Title: Ursodeoxycholic acid

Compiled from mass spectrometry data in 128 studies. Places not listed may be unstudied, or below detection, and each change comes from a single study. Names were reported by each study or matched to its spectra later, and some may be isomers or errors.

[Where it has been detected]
blood plasma (Homo sapiens) — 24 studies
feces (Mus musculus) — 18 studies
feces (Homo sapiens) — 16 studies
blood serum (Mus musculus) — 16 studies
blood serum (Homo sapiens) — 14 studies
liver (Mus musculus) — 9 studies
cecal contents (Mus musculus) — 8 studies
colon contents (Mus musculus) — 4 studies
blood plasma (Mus musculus) — 3 studies
blood plasma (Rattus norvegicus) — 2 studies
cecal content (Rattus norvegicus) — 2 studies
jejunal contents (Sus scrofa) — 2 studies
jejunal contents (Bos grunniens) — 1 study
feces (Felis catus) — 1 study
umbilical cord blood (Homo sapiens) — 1 study
feces (Manis javanica with Manis pentadactyla) — 1 study
colon (Mus musculus) — 1 study
gut contents (Mus musculus) — 1 study
placenta (Mus musculus) — 1 study
blood serum (Mus musculus with Babesia microti) — 1 study
colon (Rattus norvegicus) — 1 study
ileal contents (Rattus norvegicus) — 1 study
blood serum (Rattus norvegicus) — 1 study
feces (Rattus norvegicus) — 1 study
blood serum (Sus scrofa) — 1 study
jejunal contents (Sus scrofa with Limosilactobacillus reuteri) — 1 study
blood plasma (Sus scrofa) — 1 study
cecal content (Sus scrofa) — 1 study
jejunal contents (Sus scrofa with Limosilactobacillus vaginalis) — 1 study
feces (Sus scrofa) — 1 study

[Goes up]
fasting blood plasma of adults in an inpatient feeding trial | ultra-processed diet vs unprocessed diet (2 weeks each, crossover) | 2.4x (n=20)
human EDTA blood plasma from adults in HLA-identical sibling stem cell transplant pairs | transplant recipients without GVHD (day 90) vs healthy sibling donors | 6.8x (n=30)
blood serum of 87-week-old female C57BL/6J mice | calorie restriction in two meals (fasted overnight) vs ad libitum feeding (not fasted) | 2.9x (n=8)
cecal contents of male ICR mice | high-fat diet vs normal chow | 11x (n=6)
cecal contents of male ICR mice | Guanxinning tablet (600 mg/kg/d, 6 weeks) vs vehicle, both on a high-fat diet | 3.5x (n=6)
caecal content of male C57BL/6J mice | high-fat diet vs normal diet, 3 days | 6.3x (n=4)
caecal content of male C57BL/6J mice | high-fat diet vs normal diet, 6 days | 3.3x (n=5)
feces of human infants at risk of allergy | 12 months vs 6 months, vaginally delivered non-allergic infants | 11x (n=39)
jejunal contents of neonatal piglets | oral L. vaginalis strain 244 vs PEDV infection alone | 42x (n=3)
liver of C57BL/6 mice | postnatal day 56 vs postnatal day 21, vehicle-treated | 2x (n=6)

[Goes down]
blood plasma of male Sprague-Dawley rats | high-fat high-fructose diet vs basal diet (10 weeks) | 8.2x (n=6)
EDTA blood plasma of adults | transplant recipients without GvHD (day 90) vs healthy sibling donors | 1.6x (n=31)
EDTA blood plasma of adults | transplant recipients at acute GvHD onset vs healthy sibling donors | 1.7x (n=12)
blood plasma of adult Chinchilla rabbits | Nitroproston vs saline vehicle, 2 min after injection | 1.8x (n=6)
blood plasma of adult Chinchilla rabbits | Nitroproston vs saline vehicle, 4 min after injection | 3.8x (n=6)
blood plasma of adult Chinchilla rabbits | Nitroproston vs saline vehicle, 6 min after injection | 3.3x (n=6)
blood plasma of adult Chinchilla rabbits | Nitroproston vs saline vehicle, 8 min after injection | 4.5x (n=6); this study has 3 more such comparisons
cecal contents of female C57BL/6N mice | Lactobacillus xujianguonis HT111-2 vs no treatment, both with DSS colitis | 15x (n=6)
cecal contents of female C57BL/6N mice | Lactobacillus xujianguonis 06-2 vs no treatment, both with DSS colitis | 9.4x (n=6)
caecal content of male C57BL/6J mice | antibiotics vs untreated, both on high-fat diet for 56 days | 3.6x (n=7)
feces of female C57BL/6J mice | vancomycin vs saline, day 7 | 130x (n=5)
feces of female C57BL/6J mice | levofloxacin vs saline, day 7 | 6.4x (n=5)
feces of female C57BL/6J mice | linezolid vs saline, day 7 | 31x (n=5)
feces of human infants | cholestatic jaundice vs healthy | 7.4x (n=16)
feces of male C57BL/6J mice | azithromycin exposure vs no antibiotic | 6.5x (n=10)
ileal contents of mice | DSS-induced colitis vs healthy control | 3.4x (n=6)
liver of male C57BL/6 mice | LPS-induced inflammation vs control | 4.5x (n=6)